PE 16:1_18:0

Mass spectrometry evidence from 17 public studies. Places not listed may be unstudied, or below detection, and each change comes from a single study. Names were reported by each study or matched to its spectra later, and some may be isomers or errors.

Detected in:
- HEK293T cells (Homo sapiens); 1 study
- iPSC-derived brain organoids (Homo sapiens); 1 study
- LIM1215 cells (Homo sapiens); 1 study
- NCI-H460 cells (Homo sapiens); 1 study
- HEC-1-B cells (Homo sapiens); 1 study
- cortical organoids (Homo sapiens); 1 study
- SH-SY5Y cells (Homo sapiens); 1 study
- OVCAR-8 cells (Homo sapiens); 1 study
- embryonic fibroblasts (Mus musculus); 1 study
- skin wound (Mus musculus); 1 study
- blood serum (Mus musculus); 1 study
- colon (Mus musculus); 1 study
- C2C12 cells (Mus musculus); 1 study
- milk (Mus musculus); 1 study
- cultured cells (Pseudomonas umsongensis); 1 study
- backfat (Sus scrofa); 1 study

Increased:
- Rhein hydrogel vs vehicle [biofilm-infected diabetic skin wound tissue of C57BL/6J mice]: 1.8× (n=3)

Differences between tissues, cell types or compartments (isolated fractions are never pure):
- endoplasmic reticulum vs Golgi apparatus [Homo sapiens U251 cells]: 2.8× lower (n=3)